Polar metabolites in Staphylococcus aureus bloodstream isolate BPH2947 after incubation in RPMI 1640

A bloodstream isolate of Staphylococcus aureus was grown overnight in brain heart infusion broth, then shifted to RPMI 1640 for a short incubation before cold-PBS quenching and washing. Metabolites were extracted into methanol–water, trimethylsilyl-derivatized and measured by targeted GC–MS/MS. It is the reference condition for a serum-exposure experiment across several sepsis pathogens.

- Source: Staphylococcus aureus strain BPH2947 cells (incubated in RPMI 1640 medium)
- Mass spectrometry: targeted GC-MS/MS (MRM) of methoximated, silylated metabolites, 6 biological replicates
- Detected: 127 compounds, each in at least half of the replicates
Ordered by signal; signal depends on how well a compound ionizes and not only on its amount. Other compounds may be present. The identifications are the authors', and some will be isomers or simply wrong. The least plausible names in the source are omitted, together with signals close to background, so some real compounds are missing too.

- Proline
- Aspartic acid
- Glutamic acid
- Ornithine
- Alanine
- Asparagine
- 4-Hydroxyproline
- Cysteine
- Phenylalanine
- Leucine
- Succinic acid
- Dimethylglycine
- Lactic acid
- Valine
- Fumaric acid
- Palmitic acid
- Stearic acid
- Lysine
- Tyrosine
- Urea
- 2-Aminopimelic acid
- beta-Alanine
- Glycerol 3-phosphate
- Glutamine
- Serine
- Nicotinamide
- Ribose 5-phosphate
- 2-Hydroxyglutaric acid
- Mannitol
- Adenosine
- Uracil
- Dihydroxyacetone phosphate
- Glycine
- Glycolic acid
- 2-Aminobutyric acid
- Citric acid
- Guanine
- N-Acetylserine
- N-Acetylornithine
- Benzoic acid
- Isoleucine
- Ribose
- Uridine
- Cystine
- 3-Phosphoglyceric acid
- Caproic acid
- Nonanoic acid
- Histidine
- N-Acetylglutamine
- Methionine
- Maleic acid
- Glucose
- N-Acetylaspartic acid
- Hypotaurine
- Tryptophan
- Phenyllactic acid
- Spermidine
- Putrescine
- Caprylic acid
- Gluconic acid
- Threonine
- GABA
- Capric acid
- Glycerol 2-phosphate
- N-Acetylmannosamine
- N6-Acetyllysine
- Homocysteine
- Phenylacetic acid
- Oleic acid
- Trehalose
- Lauric acid
- Cysteinesulfinic acid
- Mannose 6-phosphate
- Ribulose 5-phosphate
- Phosphoenolpyruvic acid
- Malic acid
- Glyceric acid
- Ethanolamine
- 2-Oxoglutaric acid
- Heptadecanoic acid
- Galactose
- Cystathionine
- 3-Hydroxyisovaleric acid
- Glucaric acid
- Tyramine
- Fructose 1-phosphate
- myo-Inositol
- Orotic acid
- Glucose 6-phosphate
- Nicotinic acid
- Octadecanol
- Thymine
- 1-Hexadecanol
- Mannose
- Ribitol
- 2-Phosphoglyceric acid
- Cytosine
- Guanosine
- Homoserine
- Phenylpyruvic acid
- 2-Hydroxybutyric acid
- Methylsuccinic acid
- 3-Hydroxybutyric acid
- Pyridoxamine
- Maltose
- Citrulline
- Hypoxanthine
- Azelaic acid
- Arabinose
- Acetoacetic acid
- Mesaconic acid
- Linoleic acid
- Urocanic acid
- Adipic acid
- Xylitol
- Glutaric acid
- 4-Aminobenzoic acid
- Glucosamine
- 3-Hydroxy-3-methylglutaric acid
- Citramalic acid
- Cysteamine
- Pyruvic acid
- Palmitoleic acid
- 4-Hydroxyphenylacetic acid
- 2-Hydroxy-3-methylbutyric acid
- Acetylglycine
- Ribonolactone

Aspartate and proline are jointly highest, followed by glutamate, ornithine, alanine and asparagine. These amino acids and their precursors dominate the soluble pool of staphylococci. Rankings are approximate because each compound has its own GC–MS response.